**Mouse liver polar metabolites after high-dose etomidate versus untreated controls (positive-mode HILIC)**

Etomidate is an imidazole intravenous anaesthetic that enhances GABA-A receptor activity and inhibits adrenal steroid synthesis. In this comparison, mice given a high, sub-lethal dose were set against control mice without etomidate. Right liver lobes were profiled by untargeted HILIC LC-MS in positive ion mode.

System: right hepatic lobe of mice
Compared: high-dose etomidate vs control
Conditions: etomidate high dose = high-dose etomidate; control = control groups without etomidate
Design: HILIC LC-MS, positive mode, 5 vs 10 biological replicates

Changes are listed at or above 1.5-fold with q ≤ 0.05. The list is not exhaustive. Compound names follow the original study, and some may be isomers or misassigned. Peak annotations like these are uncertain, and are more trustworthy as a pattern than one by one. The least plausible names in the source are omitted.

Of 185 compounds compared, 6 were higher and 4 lower in “etomidate high dose” than in “control”.

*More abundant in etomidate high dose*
name,fold,q
Trimethylamine N-oxide,18-fold,7e-06
4-Guanidinobutanoic acid,2.5-fold,0.02
Phosphocholine,2.4-fold,0.04
N-Acetylarginine,2.1-fold,0.001
ATP,1.9-fold,0.05
PC 14:0_16:0,1.6-fold,0.05

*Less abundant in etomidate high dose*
compound,fold,q
Xanthosine,2.2-fold,0.04
3-Methylglutarylcarnitine,2.1-fold,0.05
1-Methylguanosine,1.6-fold,0.004
LPC 18:3,1.5-fold,0.05

Trimethylamine N-oxide shows by far the largest increase. It is produced in the liver from gut-microbial trimethylamine, so microbiota and diet also affect its level. Smaller rises in phosphocholine, 4-guanidinobutanoic acid and ATP accompany falls in xanthosine and 1-methylguanosine.